== Lipid changes in mouse splenic CD8+ T cells 96 h after in vitro activation, compared with naive cells ==

CD8+ T cells were isolated from the spleens of C57BL/6J mice and activated in culture with plate-bound anti-CD3, which engages the T cell receptor complex, and soluble anti-CD28, which provides costimulation, in the presence of IL-2. After 48 h the stimuli were removed and the cells were kept in IL-2 medium until 96 h. The same number of cells was sampled at each point, and lipids from the organic phase of the extract were compared with those of naive cells taken before activation.

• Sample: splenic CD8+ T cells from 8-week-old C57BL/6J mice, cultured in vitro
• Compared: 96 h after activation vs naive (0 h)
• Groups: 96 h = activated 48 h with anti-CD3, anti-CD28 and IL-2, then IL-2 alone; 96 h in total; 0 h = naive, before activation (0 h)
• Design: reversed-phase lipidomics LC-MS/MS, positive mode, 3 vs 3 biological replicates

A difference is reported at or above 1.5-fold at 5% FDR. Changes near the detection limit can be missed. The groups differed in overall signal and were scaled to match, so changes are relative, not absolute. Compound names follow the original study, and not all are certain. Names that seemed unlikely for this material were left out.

Of 71 compounds tested, 27 were higher and 16 lower in “96 h” than in “0 h”.

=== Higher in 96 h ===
PC O-36:1: 92x, 3/3 agree, q=3e-07; PC O-32:1: 33x, 3/3 agree, q=1e-07; PC O-36:2: 20x, 3/3 agree, q=3e-07; LPC O-16:0: 9.6x, 3/3 agree, q=3e-07; PC 32:1: 9.1x, 3/3 agree, q=3e-07; Cer 34:0;O2: 8.6x, 3/3 agree, q=3e-07; SM 32:1: 7.7x, 3/3 agree, q=8e-07; LPC O-18:0: 7.5x, 3/3 agree, q=6e-06; SM 34:2: 6.9x, 3/3 agree, q=6e-07; PC O-34:0: 5.5x, 3/3 agree, q=5e-07; PE 16:0_16:1: 5.4x, 3/3 agree, q=3e-06; PC O-34:1: 5.2x, 3/3 agree, q=1e-06; Sphingosine: 5.1x, 3/3 agree, q=7e-07; PC O-32:0: 4.7x, 3/3 agree, q=1e-06; PC 32:2: 4.6x, 3/3 agree, q=7e-07; PC O-16:0/22:6: 4.1x, 3/3 agree, q=8e-07; PE 18:0_18:1: 3.9x, 3/3 agree, q=1e-06; PC 36:1: 3.7x, 3/3 agree, q=1e-06; PC O-34:2: 3.2x, 3/3 agree, q=5e-06; PE 18:0_20:3: 3.2x, 3/3 agree, q=4e-05; PC 30:0: 2.9x, 3/3 agree, q=3e-06; PC 34:3: 2.6x, 3/3 agree, q=1e-05; PE 16:0_18:1: 2.4x, 3/3 agree, q=6e-06; PE O-16:1_22:5: 2.1x, 3/3 agree, q=1e-05; PE O-16:1_18:1: 2x, 3/3 agree, q=0.0001; PC O-38:4: 1.7x, 3/3 agree, q=0.0004; PC 36:2: 1.6x, 3/3 agree, q=0.0001.

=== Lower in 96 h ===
SM 38:1: 11x, 3/3 agree, q=3e-07; SM 36:1: 10x, 3/3 agree, q=4e-07; PC 38:4: 5.7x, 3/3 agree, q=4e-07; PC 38:5: 4.5x, 3/3 agree, q=7e-07; PC 40:6: 4.4x, 3/3 agree, q=7e-07; PE 16:0_22:6: 3.9x, 3/3 agree, q=7e-07; PE 18:0_22:6: 3.8x, 3/3 agree, q=7e-07; SM 40:1: 3.6x, 3/3 agree, q=9e-07; PE 38:4: 2.9x, 3/3 agree, q=9e-07; PC 40:4: 2.2x, 3/3 agree, q=3e-06; PE O-18:1_20:4: 2x, 3/3 agree, q=8e-06; PC 38:6: 2x, 3/3 agree, q=2e-05; CAR 16:0: 1.7x, 3/3 agree, q=3e-05; PC 36:5: 1.6x, 3/3 agree, q=2e-05; LPE 16:0: 1.6x, 3/3 agree, q=0.0006; SM 42:2: 1.6x, 3/3 agree, q=2e-05.

Many phospholipids carrying polyunsaturated chains fall, including PC 38:4, PC 40:6, PE 38:4, PE 16:0_22:6 and the ether lipid PE O-18:1_20:4, although some, such as PC O-16:0/22:6 and PE O-16:1_22:5, rise. Ether-linked phosphatidylcholines such as PC O-36:1 and PC O-32:1 rise, as do more saturated or monounsaturated diacyl species such as PC 32:1 and PE 16:0_16:1. The two time points differ in more than activation: the cells enlarge and divide, and at 96 h they have been cultured in serum-containing medium, whereas at 0 h they were freshly isolated.